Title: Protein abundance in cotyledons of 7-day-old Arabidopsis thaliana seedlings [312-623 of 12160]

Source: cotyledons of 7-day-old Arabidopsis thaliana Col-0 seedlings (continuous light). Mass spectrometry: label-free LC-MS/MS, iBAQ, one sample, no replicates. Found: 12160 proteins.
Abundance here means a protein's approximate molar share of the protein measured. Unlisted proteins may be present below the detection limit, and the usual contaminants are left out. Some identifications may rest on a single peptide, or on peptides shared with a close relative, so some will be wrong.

Thylakoid lumenal 29 kDa protein, chloroplastic (TL29) [P82281]: 620 ppm; Large ribosomal subunit protein eL34x (RPL34C) [Q9LJW6]: 610 ppm; GTP-binding nuclear protein Ran-1 (RAN1) [P41916]: 610 ppm; ATP synthase subunit a, chloroplastic (atpI) [P56758]: 610 ppm; Probable cinnamyl alcohol dehydrogenase 9 (CAD9) [P42734]: 610 ppm; APE1 [AT5G38660]: 600 ppm; Protein MAINTENANCE OF PSII UNDER HIGH LIGHT 1 (MPH1) [Q9FL44]: 600 ppm; Mitochondrial carnitine/acylcarnitine carrier-like protein (BOU) [Q93XM7]: 600 ppm; Sorbitol dehydrogenase (SDH) [Q9FJ95]: 600 ppm; Small ribosomal subunit protein uS7z (RPS5A) [Q9ZUT9]: 600 ppm; Photosynthetic NDH subunit of lumenal location 5, chloroplastic (PNSL5) [Q9ASS6]: 600 ppm.
Assimilatory sulfite reductase (ferredoxin), chloroplastic (SIR) [Q9LZ66]: 590 ppm; Plasma membrane-associated cation-binding protein 1 (PCAP1) [Q96262]: 590 ppm; Monodehydroascorbate reductase 1, peroxisomal (MDAR1) [Q9LFA3]: 590 ppm; Uroporphyrinogen decarboxylase 2, chloroplastic (HEME2) [O22886]: 590 ppm; Nucleoside diphosphate kinase II, chloroplastic (NDPK2) [O64903]: 590 ppm; Phosphoglucomutase, chloroplastic (PGMP) [Q9SCY0]: 590 ppm; 4-hydroxy-3-methylbut-2-en-1-yl diphosphate synthase (ferredoxin), chloroplastic (ISPG) [F4K0E8]: 590 ppm; Protein MET1, chloroplastic (MET1) [Q94BS2]: 590 ppm; Peroxidase 12 (PER12) [Q96520]: 580 ppm; GDP-mannose 3,5-epimerase (At5g28840) [Q93VR3]: 580 ppm; Glutathione S-transferase U19 (GSTU19) [Q9ZRW8]: 580 ppm.
29 kDa ribonucleoprotein, chloroplastic (CP29A) [Q43349]: 580 ppm; Small ribosomal subunit protein eS1y (RPS3AB) [Q42262]: 580 ppm; Glutamine synthetase cytosolic isozyme 1-2 (GLN1-2) [Q8LCE1]: 570 ppm; RNA-binding protein CP33, chloroplastic (CP33) [Q39061]: 570 ppm; Thiocyanate methyltransferase 1 (HOL1) [Q0WP12]: 570 ppm; Large ribosomal subunit protein uL2z (RPL8A) [P46286]: 570 ppm; Semialdehyde dehydrogenase family protein (At1g14810) [AT1G14810]: 560 ppm; AT1G15140: 560 ppm; Pyridoxal 5'-phosphate synthase subunit PDX1.1 (PDX11) [O80448]: 560 ppm; Photosystem II reaction center PSB28 protein, chloroplastic (PSB28) [Q8W0Y8]: 560 ppm; Protein LURP-one-related 15 (At5g01750) [Q9LZX1]: 560 ppm.
10 kDa chaperonin 2, chloroplastic (CPN10-2) [O80504]: 550 ppm; LL-diaminopimelate aminotransferase, chloroplastic (DAP) [Q93ZN9]: 550 ppm; ATPase 1, plasma membrane-type (AHA1) [P20649]: 550 ppm; Profilin-1 (PRF1) [Q42449]: 550 ppm; UspA domain-containing protein (At3g11930) [AT3G11930]: 550 ppm; Mitochondrial phosphate carrier protein 3, mitochondrial (MPT3) [Q9FMU6]: 540 ppm; Large ribosomal subunit protein eL21z/eL21y (RPL21A) [Q43291]: 540 ppm; Small ribosomal subunit protein eS27y (RPS27B) [Q9M2F1]: 530 ppm; ATP sulfurylase 1, chloroplastic (APS1) [Q9LIK9]: 530 ppm; Expansin-A1 (EXPA1) [Q9C554]: 530 ppm; Oxalate--CoA ligase (AAE3) [Q9SMT7]: 530 ppm.
Peptidyl-prolyl cis-trans isomerase FKBP12 (FKBP12) [Q8LGG0]: 530 ppm; Glutathione S-transferase DHAR1, mitochondrial (DHAR1) [Q9FWR4]: 530 ppm; Thylakoid lumenal 16.5 kDa protein, chloroplastic (At4g02530) [O22773]: 530 ppm; Large ribosomal subunit protein uL11y (RPL12B) [Q9LFH5]: 520 ppm; ENH1 [AT5G17170]: 520 ppm; Protein TIC 62, chloroplastic (TIC62) [Q8H0U5]: 520 ppm; GDSL esterase/lipase At1g29670 (At1g29670) [Q9C7N4]: 520 ppm; Jacalin-related lectin 33 (JAL33) [O04311]: 520 ppm; Thioredoxin H3 (TRX3) [Q42403]: 520 ppm; Magnesium-protoporphyrin IX monomethyl ester [oxidative] cyclase, chloroplastic (CRD1) [Q9M591]: 520 ppm; Small ribosomal subunit protein eS28x (RPS28C) [P34789]: 520 ppm.
Probable lactoylglutathione lyase, chloroplastic (At1g67280) [Q8W593]: 520 ppm; Probable pyridoxal 5'-phosphate synthase subunit PDX2 (PDX2) [Q8LAD0]: 510 ppm; Bet v I/Major latex protein domain-containing protein (At4g23680) [AT4G23680]: 510 ppm; Superoxide dismutase [Mn] 1, mitochondrial (MSD1) [O81235]: 510 ppm; Small ribosomal subunit protein eS19z (RPS19A) [Q9SGA6]: 510 ppm; Protein TIC110, chloroplastic (TIC110) [Q8LPR9]: 510 ppm; PsbP-like protein 1, chloroplastic (PPL1) [P82538]: 510 ppm; Histone H2B.6 (H2B) [O23629]: 510 ppm; Co-chaperone protein p23-1 (P23-1) [Q8L7U4]: 500 ppm; Glyoxylate/succinic semialdehyde reductase 1 (GLYR1) [Q9LSV0]: 500 ppm; Phosphoglycerate kinase 2, chloroplastic (At1g56190) [P50318]: 500 ppm.
V-type proton ATPase subunit E1 (VHA-E1) [Q39258]: 500 ppm; EP1-like glycoprotein 2 (At1g78830) [Q9ZVA2]: 490 ppm; Glutathione reductase, chloroplastic (EMB2360) [P42770]: 490 ppm; Small ribosomal subunit protein uS7cz/uS7cy (rps7-A) [P61841]: 490 ppm; 30S ribosomal protein (At5g24490) [AT5G24490]: 490 ppm; Chaperonin CPN60, mitochondrial (CPN60) [P29197]: 490 ppm; Asparagine synthetase [glutamine-hydrolyzing] 2 (ASN2) [Q9LV77]: 490 ppm; Small ribosomal subunit protein uS13z/uS13y/uS13x (RPS18A) [P34788]: 490 ppm; Large ribosomal subunit protein eL27y (RPL27B) [Q8LCL3]: 490 ppm; Aspartyl protease AED3 (AED3) [O04496]: 490 ppm; Alpha-glucan phosphorylase 2, cytosolic (PHS2) [Q9SD76]: 490 ppm.
Probable 2,3-bisphosphoglycerate-independent phosphoglycerate mutase 2 (PGM2) [Q9M9K1]: 490 ppm; Thylakoid lumenal 17.4 kDa protein, chloroplastic (TL17) [P81760]: 480 ppm; Uncharacterized protein At5g02240 (At5g02240) [Q94EG6]: 480 ppm; Allene oxide cyclase 2, chloroplastic (AOC2) [Q9LS02]: 480 ppm; Aspartate aminotransferase, mitochondrial (ASP1) [P46643]: 470 ppm; Aquaporin PIP1-3 (PIP1-3) [Q08733]: 470 ppm; Leucine aminopeptidase 1 (LAP1) [P30184]: 470 ppm; PLAT domain-containing protein 2 (PLAT2) [Q9SIE7]: 470 ppm; Spermidine synthase 1 (SPDSYN1) [Q9ZUB3]: 470 ppm; Diaminopimelate decarboxylase 2, chloroplastic (LYSA2) [Q94A94]: 470 ppm; GDSL esterase/lipase ESM1 (ESM1) [Q9LJG3]: 470 ppm.
Small ribosomal subunit protein uS17x (RPS11C) [P42733]: 470 ppm; Aquaporin PIP2-7 (PIP2-7) [P93004]: 460 ppm; Cysteine proteinase RD21A (RD21A) [P43297]: 460 ppm; At1g04040/F21M11_2 (At1g04040) [AT1G04040]: 460 ppm; Glutamate decarboxylase 2 (GAD2) [Q42472]: 460 ppm; Malate dehydrogenase, chloroplastic (At3g47520) [Q9SN86]: 460 ppm; Large ribosomal subunit protein bL27c (RPL27) [Q9FLN4]: 460 ppm; Large ribosomal subunit protein eL13z (RPL13B) [P41127]: 460 ppm; Small ribosomal subunit protein bS16cy (RPS16-1) [O65686]: 460 ppm; ERBB-3 BINDING PROTEIN 1 (EBP1) [Q96327]: 450 ppm; Copper transport protein CCH (CCH) [O82089]: 450 ppm.
Threonine synthase 1, chloroplastic (TS1) [Q9S7B5]: 450 ppm; Stress-response A/B barrel domain-containing protein HS1 (HS1) [Q9LUV2]: 440 ppm; ATP-dependent Clp protease proteolytic subunit 5, chloroplastic (CLPP5) [Q9S834]: 440 ppm; Magnesium-chelatase subunit ChlI-1, chloroplastic (CHLI1) [P16127]: 440 ppm; Rhodanese-like domain-containing protein 9, chloroplastic (STR9) [O48529]: 440 ppm; Probable phosphoglucomutase, cytoplasmic 1 (At1g23190) [O49299]: 440 ppm; 1-deoxy-D-xylulose 5-phosphate reductoisomerase, chloroplastic (DXR) [Q9XFS9]: 440 ppm; Histone H4 (At1g07660) [P59259]: 440 ppm; Major latex protein-like (At3g26460) [AT3G26460]: 440 ppm; Phospholipid hydroperoxide glutathione peroxidase 1, chloroplastic (GPX1) [P52032]: 430 ppm; Photosystem II repair protein PSB27-H1, chloroplastic (PSB27-1) [Q9LR64]: 430 ppm.
Glutathione S-transferase F10 (GSTF10) [P42761]: 430 ppm; 1-aminocyclopropane-1-carboxylate oxidase 2 (ACO2) [Q41931]: 430 ppm; Peptidyl-prolyl cis-trans isomerase CYP18-3 (CYP18-3) [P34790]: 430 ppm; EMB1241 [AT5G17710]: 430 ppm; Small ribosomal subunit protein eS7x (RPS7C) [Q8LD03]: 430 ppm; Large ribosomal subunit protein uL24c (RPL24) [P92959]: 420 ppm; Large ribosomal subunit protein bL19cy (At5g47190) [Q8RXX5]: 420 ppm; Haloacid dehalogenase-like hydrolase domain-containing protein At4g39970 (At4g39970) [Q680K2]: 420 ppm; Peptidyl-prolyl cis-trans isomerase FKBP16-3, chloroplastic (FKBP16-3) [O22870]: 420 ppm; Xyloglucan endotransglucosylase/hydrolase protein 4 (XTH4) [Q39099]: 420 ppm; Protein HIGH CHLOROPHYLL FLUORESCENCE PHENOTYPE 244, chloroplastic (HCF244) [O65502]: 420 ppm.
Aldehyde dehydrogenase family 2 member B4, mitochondrial (ALDH2B4) [Q9SU63]: 410 ppm; Methylesterase 2 (MES2) [O80476]: 410 ppm; Large ribosomal subunit protein uL10c (RPL10) [Q9FY50]: 410 ppm; Heat shock 70 kDa protein 7, chloroplastic (HSP70-7) [Q9LTX9]: 410 ppm; MLP-like protein 423 (MLP423) [Q93VR4]: 410 ppm; Photosystem I chlorophyll a/b-binding protein 2, chloroplastic (LHCA2) [Q9SYW8]: 410 ppm; 3-ketoacyl-CoA thiolase 2, peroxisomal (PED1) [Q56WD9]: 410 ppm; Ankyrin repeat domain-containing protein 2A (AKR2A) [Q9SAR5]: 410 ppm; Acyl carrier protein 4, chloroplastic (ACP4) [Q9SW21]: 400 ppm; Small ribosomal subunit protein uS15c (rps15) [P56805]: 400 ppm; Large ribosomal subunit protein uL22y (RPL17B) [P51413]: 400 ppm.
Probable mitochondrial-processing peptidase subunit alpha-1, mitochondrial (MPPalpha1) [Q9ZU25]: 400 ppm; Large ribosomal subunit protein eL30y (RPL30B) [Q8VZ19]: 400 ppm; Presequence protease 1, chloroplastic/mitochondrial (PREP1) [Q9LJL3]: 400 ppm; Leucine-rich repeat extensin-like protein 3 (LRX3) [Q9T0K5]: 390 ppm; Formate--tetrahydrofolate ligase (THFS) [Q9SPK5]: 390 ppm; Small ribosomal subunit protein uS12y (RPS23B) [P49201]: 390 ppm; NAD(P)-linked oxidoreductase superfamily protein (At1g14345) [AT1G14345]: 390 ppm; Carotenoid 9,10(9',10')-cleavage dioxygenase 1 (CCD1) [O65572]: 390 ppm; Protein BUNDLE SHEATH DEFECTIVE 2, chloroplastic (BSD2) [Q9SN73]: 390 ppm; Glycine dehydrogenase (decarboxylating) 2, mitochondrial (GLDP2) [O80988]: 390 ppm; Small ribosomal subunit protein uS5y/uS5u/uS5v (RPS2B) [Q93VB8]: 390 ppm.
Peroxiredoxin-2F, mitochondrial (PRXIIF) [Q9M7T0]: 380 ppm; Phospholipase D alpha 1 (PLDALPHA1) [Q38882]: 380 ppm; Pyruvate dehydrogenase E1 component subunit alpha-1, mitochondrial (E1 ALPHA) [P52901]: 380 ppm; Magnesium-chelatase subunit ChlD, chloroplastic (CHLD) [Q9SJE1]: 380 ppm; Long chain acyl-CoA synthetase 4 (LACS4) [Q9T0A0]: 380 ppm; Probable plastid-lipid-associated protein 8, chloroplastic (PAP8) [Q941D3]: 380 ppm; Large ribosomal subunit protein uL22c (rpl22) [P56795]: 380 ppm; AT3g17020/K14A17_14 (At3g17020) [AT3G17020]: 380 ppm; 10 kDa chaperonin, mitochondrial (CPN10) [P34893]: 380 ppm; Non-specific lipid transfer protein GPI-anchored 1 (LTPG1) [Q9C7F7]: 380 ppm; Nascent polypeptide-associated complex subunit alpha-like protein 1 (At3g12390) [Q9LHG9]: 380 ppm.
ATP-dependent zinc metalloprotease FTSH 5, chloroplastic (FTSH5) [Q9FH02]: 380 ppm; glucose-6-phosphate 1-epimerase (At5g66530) [AT5G66530]: 380 ppm; Aquaporin PIP2-2 (PIP2-2) [P43287]: 370 ppm; Protease Do-like 1, chloroplastic (DEGP1) [O22609]: 370 ppm; Selenium-binding protein 2 (SBP2) [Q93WN0]: 370 ppm; Puromycin-sensitive aminopeptidase (MPA1) [Q8H0S9]: 370 ppm; Pyruvate dehydrogenase E1 component subunit beta-1, mitochondrial (PDH2) [Q38799]: 370 ppm; Pyruvate dehydrogenase E1 component subunit alpha-3, chloroplastic (PDH-E1 ALPHA) [O24457]: 370 ppm; Nascent polypeptide-associated complex subunit alpha-like protein 4 (At4g10480) [Q9SZY1]: 370 ppm; GDSL esterase/lipase APG (APG) [Q9LU14]: 360 ppm; Glutamate--cysteine ligase, chloroplastic (GSH1) [P46309]: 360 ppm.
2,3-bisphosphoglycerate-independent phosphoglycerate mutase 1 (PGM1) [O04499]: 360 ppm; ATTLL1 [AT1G45201]: 360 ppm; Adenine DNA glycosylase (MYH) [F4JRF4]: 360 ppm; Nascent polypeptide-associated complex subunit alpha-like protein 3 (At5g13850) [Q6ICZ8]: 360 ppm; Endoplasmin homolog (HSP90-7) [Q9STX5]: 360 ppm; 3-isopropylmalate dehydratase large subunit, chloroplastic (IIL1) [Q94AR8]: 360 ppm; Large ribosomal subunit protein uL30y (RPL7B) [P60040]: 350 ppm; Leucine-rich repeat-containing N-terminal plant-type domain-containing protein (At3g20820) [AT3G20820]: 350 ppm; At2g10940/F15K19.1 (At2g10940) [AT2G10940]: 350 ppm; Succinate--CoA ligase [ADP-forming] subunit beta, mitochondrial (At2g20420) [O82662]: 350 ppm; Eukaryotic translation initiation factor 3 subunit I (TIF3I1) [Q38884]: 350 ppm.
Aquaporin PIP2-1 (PIP2-1) [P43286]: 350 ppm; Actin-depolymerizing factor 3 (ADF3) [Q9ZSK4]: 340 ppm; Large ribosomal subunit protein uL4z (RPL4A) [Q9SF40]: 340 ppm; NADP-dependent glyceraldehyde-3-phosphate dehydrogenase (ALDH11A3) [Q1WIQ6]: 340 ppm; Fructose-bisphosphate aldolase 6, cytosolic (FBA6) [Q9SJQ9]: 340 ppm; Obg-like ATPase 1 (YchF1) [Q9SA73]: 340 ppm; Putative elongation factor TypA-like SVR3, chloroplastic (SVR3) [F4K410]: 340 ppm; Tubulin beta-6 chain (TUBB6) [P29514]: 340 ppm; Phosphoenolpyruvate carboxylase 2 (PPC2) [Q5GM68]: 340 ppm; Agenet domain-containing protein (At5g52070) [AT5G52070]: 340 ppm; Chloroplastic ATP-dependent Clp protease proteolytic subunit 1 (clpP1) [P56772]: 340 ppm.
Nuclear transport factor 2B (NTF2B) [Q9C7F5]: 340 ppm; Uncharacterized protein At1g32220, chloroplastic (At1g32220) [Q9FVR6]: 340 ppm; AT4g30010/F6G3_40 (At4g30010) [AT4G30010]: 340 ppm; Peptide methionine sulfoxide reductase B2, chloroplastic (MSRB2) [Q9C5C8]: 330 ppm; Glutaredoxin-C2 (GRXC2) [Q9FNE2]: 330 ppm; Photosynthetic NDH subunit of subcomplex B 2, chloroplastic (PNSB2) [Q94AQ8]: 330 ppm; NADPH-dependent thioredoxin reductase 3 (NTRC) [O22229]: 330 ppm; Photosynthetic NDH subunit of lumenal location 4, chloroplastic (PNSL4) [Q9SCY3]: 330 ppm; Lectin-like protein At3g16530 (At3g16530) [Q9LK72]: 330 ppm; Bifunctional protein FolD 2 (FOLD2) [Q9LHH7]: 330 ppm; Peptide methionine sulfoxide reductase A4, chloroplastic (MSR4) [P54150]: 330 ppm.
4-alpha-glucanotransferase DPE2 (DPE2) [Q8RXD9]: 330 ppm; At2g27680/F15K20.22 (At2g27680) [AT2G27680]: 330 ppm; Protein TIC 40, chloroplastic (TIC40) [Q9FMD5]: 330 ppm; Small ribosomal subunit protein uS10y (RPS20B) [Q9STY6]: 330 ppm; Probable phosphoglucomutase, cytoplasmic 2 (At1g70730) [Q9SGC1]: 330 ppm; Protoporphyrinogen oxidase 1, chloroplastic (PPOX1) [P55826]: 330 ppm; Small ribosomal subunit protein uS19u (RPS15A) [Q08112]: 330 ppm; Glutathione S-transferase DHAR3, chloroplastic (DHAR3) [Q8LE52]: 330 ppm; AT3G44100: 330 ppm; Aconitate hydratase 3, mitochondrial (ACO3) [Q9SIB9]: 330 ppm; Aldehyde dehydrogenase family 2 member C4 (ALDH2C4) [Q56YU0]: 330 ppm.
Large ribosomal subunit protein eL36x (RPL36C) [Q9LZ57]: 320 ppm; Fasciclin-like arabinogalactan protein 9 (FLA9) [Q9ZWA8]: 320 ppm; Peptidyl-prolyl cis-trans isomerase FKBP16-4, chloroplastic (FKBP16-4) [Q9SR70]: 320 ppm; AT5G03880: 320 ppm; MLP-like protein 43 (MLP43) [Q9SSK5]: 320 ppm; TRAF-like family protein (At3g20370) [AT3G20370]: 320 ppm; Large ribosomal subunit protein eL28y (RPL28C) [Q9M0E2]: 320 ppm; Probable histone H2A variant 3 (At1g52740) [Q9C944]: 320 ppm; Protein disulfide isomerase-like 1-1 (PDIL1-1) [Q9XI01]: 320 ppm; Ankyrin repeat domain-containing protein 2B (AKR2B) [Q29Q26]: 320 ppm; Glutathione S-transferase L3 (GSTL3) [Q9LZ06]: 320 ppm.
Delta-aminolevulinic acid dehydratase 1, chloroplastic (HEMB1) [Q9SFH9]: 320 ppm; (thale cress) hypothetical protein (At3g48140) [AT3G48140]: 320 ppm; UDP-sulfoquinovose synthase, chloroplastic (SQD1) [O48917]: 320 ppm; Cell division control protein 48 homolog A (CDC48A) [P54609]: 310 ppm; Probable mitochondrial-processing peptidase subunit beta, mitochondrial (MPPbeta) [Q42290]: 310 ppm; Alpha-glucan phosphorylase 1 (PHS1) [Q9LIB2]: 310 ppm; Ferredoxin C 1, chloroplastic (FDC1) [O23344]: 310 ppm; ABC transporter I family member 6, chloroplastic (ABCI6) [Q9CAF5]: 310 ppm; TUBA3 [AT5G19780]: 310 ppm; Calnexin homolog 1 (CNX1) [P29402]: 310 ppm; Plastid-lipid-associated protein 6, chloroplastic (PAP6) [Q9LW57]: 310 ppm.
AT2G30200: 310 ppm; Cinnamyl alcohol dehydrogenase 4 (CAD4) [P48523]: 310 ppm; Dicarboxylate transporter 1, chloroplastic (DIT1) [Q9LXV3]: 310 ppm; Protein THYLAKOID FORMATION 1, chloroplastic (THF1) [Q9SKT0]: 310 ppm; Enoyl-[acyl-carrier-protein] reductase [NADH], chloroplastic (MOD1) [Q9SLA8]: 310 ppm; NAD(P)H-quinone oxidoreductase subunit H, chloroplastic (ndhH) [P56753]: 310 ppm; Photosynthetic NDH subunit of subcomplex B 1, chloroplastic (PNSB1) [Q9S9N6]: 310 ppm; Small ribosomal subunit protein uS9c (RPS9) [Q9XJ27]: 310 ppm; Uroporphyrinogen decarboxylase 1, chloroplastic (HEME1) [Q93ZB6]: 310 ppm; Probable plastid-lipid-associated protein 3, chloroplastic (PAP3) [O82291]: 310 ppm; Uncharacterized protein At3g62530 (At3g62530) [AT3G62530]: 310 ppm.
Protein TIC 55, chloroplastic (TIC55) [Q9SK50]: 310 ppm; Dihydrolipoyl dehydrogenase 2, chloroplastic (LPD2) [F4JLP5]: 310 ppm; Calvin cycle protein CP12-1, chloroplastic (CP12-1) [O22914]: 310 ppm; Large ribosomal subunit protein uL16x (RPL10C) [Q93W22]: 310 ppm; Small ribosomal subunit protein bS6c (RPS6) [Q8VY91]: 310 ppm; Temperature-induced lipocalin-1 (TIL) [Q9FGT8]: 310 ppm; Large ribosomal subunit protein uL1z (RPL10AA) [Q8VZB9]: 310 ppm; Fasciclin-like arabinogalactan protein 13 (FLA13) [Q9FFH6]: 300 ppm; Protein DJ-1 homolog A (DJ1A) [Q9FPF0]: 300 ppm; Aconitate hydratase 1 (ACO1) [Q42560]: 300 ppm; V-type proton ATPase subunit C (VHA-C) [Q9SDS7]: 300 ppm.
Large ribosomal subunit protein eL38z/eL38y (RPL38A) [O22860]: 300 ppm; Small ribosomal subunit protein eS26z (RPS26B) [Q8LPJ7]: 300 ppm; S-adenosylmethionine synthase 2 (SAM2) [P17562]: 300 ppm; Large ribosomal subunit protein P2y (RPP2B) [Q9SLF7]: 300 ppm; Thylakoid lumenal 15 kDa protein 1, chloroplastic (At2g44920) [O22160]: 300 ppm; Protein RETICULATA-RELATED 4, chloroplastic (RER4) [Q94CJ5]: 290 ppm; RNA helicase (At5g11200) [AT5G11200]: 290 ppm; Uracil phosphoribosyltransferase, chloroplastic (UPP) [Q9M336]: 290 ppm; NAD(P)H-quinone oxidoreductase subunit U, chloroplastic (ndhU) [Q84VQ4]: 290 ppm; Protein POST-ILLUMINATION CHLOROPHYLL FLUORESCENCE INCREASE, chloroplastic (PIFI) [Q9LVZ5]: 290 ppm; Isocitrate dehydrogenase [NAD] regulatory subunit 1, mitochondrial (IDH1) [Q8LFC0]: 290 ppm.
Patellin-1 (PATL1) [Q56WK6]: 290 ppm; Dihydrolipoyllysine-residue acetyltransferase component 4 of pyruvate dehydrogenase complex, chloroplastic (LTA2) [Q9SQI8]: 290 ppm; 26S proteasome regulatory subunit 8 homolog A (RPT6A) [Q9C5U3]: 290 ppm; Small ribosomal subunit protein eS7z (RPS7A) [Q9C514]: 290 ppm; Non-specific lipid transfer protein GPI-anchored 6 (LTPG6) [F4I082]: 290 ppm; Large ribosomal subunit protein uL13c (RPL13) [Q9SYL9]: 290 ppm; Uncharacterized protein At3g08030 (At3g08030) [AT3G08030]: 290 ppm; ADP,ATP carrier protein 2, mitochondrial (AAC2) [P40941]: 290 ppm; Photosystem II 5 kDa protein, chloroplastic (PSBT) [Q39195]: 290 ppm; NAD(P)H dehydrogenase (quinone) FQR1 (FQR1) [Q9LSQ5]: 290 ppm; Uncharacterized protein At2g39080 (At2g39080) [AT2G39080]: 290 ppm.
Gamma carbonic anhydrase 2, mitochondrial (GAMMACA2) [Q9C6B3]: 290 ppm; Acetylornithine aminotransferase, chloroplastic/mitochondrial (WIN1) [Q9M8M7]: 290 ppm; Pectinesterase/pectinesterase inhibitor 3 (PME3) [O49006]: 280 ppm; Protein COFACTOR ASSEMBLY OF COMPLEX C SUBUNIT B CCB1, chloroplastic (CCB1) [Q9LSE4]: 280 ppm; Tubulin beta-4 chain (TUBB4) [P24636]: 280 ppm; S-adenosylmethionine synthase 1 (SAM1) [P23686]: 280 ppm; Monodehydroascorbate reductase, chloroplastic/mitochondrial (MDAR5) [P92947]: 280 ppm; 6-phosphogluconate dehydrogenase, decarboxylating 2 (PGD2) [Q9FWA3]: 280 ppm; Metacaspase-4 (AMC4) [O64517]: 280 ppm; Thioredoxin reductase 2 (NTR2) [Q39242]: 280 ppm; Lactoylglutathione lyase GLX1 (GLX1) [O65398]: 280 ppm.
Dihydroxy-acid dehydratase, chloroplastic (DHAD) [Q9LIR4]: 280 ppm; Protein disulfide-isomerase LQY1, chloroplastic (LQY1) [Q8GSJ6]: 280 ppm; Phenylalanine--tRNA ligase, chloroplastic/mitochondrial (At3g58140) [Q94K73]: 280 ppm; NAD(P)H-quinone oxidoreductase subunit K, chloroplastic (ndhK) [P56756]: 280 ppm; Large ribosomal subunit protein uL29z (RPL35A) [Q9SF53]: 280 ppm; Adenylosuccinate synthetase, chloroplastic (PURA) [Q96529]: 280 ppm; Ubiquitin-conjugating enzyme E2 10 (UBC10) [P35133]: 280 ppm; Aspartate aminotransferase, cytoplasmic isozyme 1 (ASP2) [P46645]: 280 ppm; (thale cress) hypothetical protein (At1g52510) [AT1G52510]: 280 ppm; AT5G37360: 280 ppm; (S)-ureidoglycine aminohydrolase cupin domain-containing protein (At4g10300) [AT4G10300]: 280 ppm.
NAD(P)H-quinone oxidoreductase subunit I, chloroplastic (ndhI) [P56755]: 280 ppm; Basic transcription factor 3 (BTF3) [Q9SMW7]: 280 ppm; Plant/protein (At3g61870) [AT3G61870]: 280 ppm; Caffeoyl-CoA O-methyltransferase 1 (CCOAOMT1) [O49499]: 280 ppm; Beta carbonic anhydrase 4 (BCA4) [Q94CE4]: 280 ppm; ATP synthase subunit gamma, mitochondrial (ATPC) [Q96250]: 270 ppm; NAD(P)-linked oxidoreductase superfamily protein (At2g21250) [AT2G21250]: 270 ppm; Adenine nucleotide alpha hydrolases-like superfamily protein (At2g47710) [AT2G47710]: 270 ppm; Uncharacterized protein AT4g09040 (At4g09040) [AT4G09040]: 270 ppm; Diaminopimelate epimerase, chloroplastic (DAPF) [Q9LFG2]: 270 ppm; Large ribosomal subunit protein eL6z (RPL6A) [Q9FZ76]: 270 ppm.
Signal recognition particle subunit SRP54, chloroplastic (FFC) [P37107]: 270 ppm; Tropinone reductase homolog At5g06060 (At5g06060) [Q9LHT0]: 270 ppm; 3-isopropylmalate dehydratase small subunit 3 (SSU3) [Q9LYT7]: 270 ppm; ATP synthase protein YMF19 (YMF19) [P93303]: 270 ppm.